**Fecal metabolite changes in DSS-induced colitis in male BALB/c mice**

Male BALB/c mice drank 3% dextran sulfate sodium for seven days to induce colitis. DSS is a sulfated polysaccharide that injures the colonic epithelium and is widely used to model ulcerative colitis. Their feces were compared with those of vehicle-treated healthy mice using a targeted UPLC-MS/MS panel of microbial and host metabolites.

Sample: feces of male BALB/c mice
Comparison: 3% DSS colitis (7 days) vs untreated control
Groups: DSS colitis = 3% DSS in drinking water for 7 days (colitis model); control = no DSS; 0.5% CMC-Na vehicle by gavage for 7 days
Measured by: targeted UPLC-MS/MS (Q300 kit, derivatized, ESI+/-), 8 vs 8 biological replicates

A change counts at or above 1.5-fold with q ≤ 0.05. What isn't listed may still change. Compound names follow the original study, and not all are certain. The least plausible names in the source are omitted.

Of 146 compounds compared, 10 were higher and 12 lower in “DSS colitis” than in “control”.

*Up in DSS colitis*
CAR 2:0: 10×; Carnitine: 5.4×; 2-Hydroxyisobutyric acid: 4.5×; 2-Hydroxybutyric acid: 3.9×; Adrenic acid: 3.4×; Glycolic acid: 3.3×; 2-Hydroxy-3-methylbutyric acid: 3.1×; 2-Aminobutyric acid: 3.1×; Dimethylglycine: 3×; Nonanoic acid: 2.9×.

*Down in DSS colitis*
Isolithocholic acid: 57×; Lithocholic acid: 28×; Taurochenodeoxycholic acid: 16×; Indole-3-propionic acid: 15×; alpha-Linolenic acid: 5.3×; omega-Muricholic acid: 5.1×; Chenodeoxycholic acid: 4.2×; 3-Hydroxyisovaleric acid: 3.6×; Suberic acid: 2.8×; EPA: 2.8×; Homoserine: 2.1×; Myristic acid: 2.1×.

The steepest falls are in the secondary bile acids isolithocholic and lithocholic acid, followed by taurochenodeoxycholic acid and indole-3-propionic acid. The secondary bile acids and indole-3-propionic acid depend on specific gut bacteria, which fits the loss of microbial diversity in colitis. Carnitine and acetylcarnitine rise. Fecal composition in colitic mice also reflects diarrhea, bleeding and reduced food intake, not only microbial metabolism.